**Effect of 15% NaCl on candidate compatible solutes in Brevibacterium epidermidis TRM83610**

Brevibacterium epidermidis TRM83610 tolerates up to 15% NaCl. Cells grown for six days at 37 °C in medium with 15% NaCl were compared with cells grown without added salt. A targeted LC-MS/MS panel measured amino acids, betaine and acetylated amino acids that can act as compatible solutes, the organic osmolytes bacteria accumulate under salt stress.

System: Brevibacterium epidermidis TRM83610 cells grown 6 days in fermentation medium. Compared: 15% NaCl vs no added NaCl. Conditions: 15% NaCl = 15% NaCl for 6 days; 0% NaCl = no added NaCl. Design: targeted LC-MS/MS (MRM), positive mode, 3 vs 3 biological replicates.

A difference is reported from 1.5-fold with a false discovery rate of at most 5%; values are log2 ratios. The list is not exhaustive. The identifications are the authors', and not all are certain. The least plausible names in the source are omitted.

Of 6 compounds compared, none was higher and 6 lower in “15% NaCl” than in “0% NaCl”.

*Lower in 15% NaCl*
  N6-Acetyllysine | -6.1
  Aspartic acid | -4.3
  Glutamine | -4.3
  Betaine | -3.5
  Glutamic acid | -3.4
  N-Acetylornithine | -2.0

All six compounds tested are lower at 15% NaCl. The largest drop is in N6-acetyllysine, a compatible solute that in this strain peaks at 10% NaCl and then falls sharply at the highest salinity. Ectoine was not part of this panel.